Rabbit plasma metabolites 12 min after intravenous Nitroproston versus saline

This comparison uses plasma collected 12 minutes after rabbits were injected into the ear vein with Nitroproston (0.25 mg/kg) or with saline, analysed by untargeted reverse-phase LC-MS. Nitroproston is an experimental multi-target drug that combines prostaglandin E2 with a nitric oxide-donating glyceryl dinitrate fragment. Prostaglandin E2 is known to stimulate the pituitary-adrenal axis.

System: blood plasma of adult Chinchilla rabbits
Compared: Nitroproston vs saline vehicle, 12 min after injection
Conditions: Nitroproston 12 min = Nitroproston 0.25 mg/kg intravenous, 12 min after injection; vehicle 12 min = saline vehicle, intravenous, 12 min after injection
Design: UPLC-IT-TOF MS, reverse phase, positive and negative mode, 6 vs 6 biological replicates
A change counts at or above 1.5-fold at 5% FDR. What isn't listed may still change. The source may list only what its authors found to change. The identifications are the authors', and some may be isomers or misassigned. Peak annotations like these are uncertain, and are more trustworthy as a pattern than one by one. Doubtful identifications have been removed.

Of 8 compounds compared, 2 were higher and 5 lower in “Nitroproston 12 min” than in “vehicle 12 min”.

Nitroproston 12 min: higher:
Metabolite,Fold,Consistent replicates,q
Corticosterone,17-fold,6/6,0.002
2-Aminoadipic acid,15-fold,6/6,3e-07

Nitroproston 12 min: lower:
Compound,Fold,Consistent replicates,q
Ursodeoxycholic acid,4.7-fold,6/6,3e-07
12-Ketodeoxycholic acid,4.2-fold,6/6,3e-06
Xanthine,3.1-fold,6/6,0.0003
CAR 18:1,2.6-fold,6/6,0.0002
Phytosphingosine,2.3-fold,6/6,3e-06

Corticosterone and 2-aminoadipic acid are about 17- and 15-fold higher in treated plasma. Bile acids, xanthine, oleoylcarnitine and phytosphingosine are lower. Names are tentative database matches among a few preselected features.